PC O-38:1

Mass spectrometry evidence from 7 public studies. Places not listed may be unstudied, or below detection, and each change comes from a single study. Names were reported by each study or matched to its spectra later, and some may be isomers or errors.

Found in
- colorectal tumor (Homo sapiens) [1 study]
- blood serum (Homo sapiens) [1 study]
- corpus callosum (Homo sapiens) [1 study]
- blood plasma (Macaca fascicularis with Plasmodium knowlesi) [1 study]
- bone marrow plasma (Macaca fascicularis with Plasmodium knowlesi) [1 study]
- blood plasma (Macaca mulatta with Plasmodium knowlesi) [1 study]
- gastrocnemius muscle (Mus musculus) [1 study]
- blood plasma (Rattus norvegicus) [1 study]

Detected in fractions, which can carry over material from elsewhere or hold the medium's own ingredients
- bone marrow, blood plasma (Macaca mulatta with Plasmodium knowlesi) [1 study]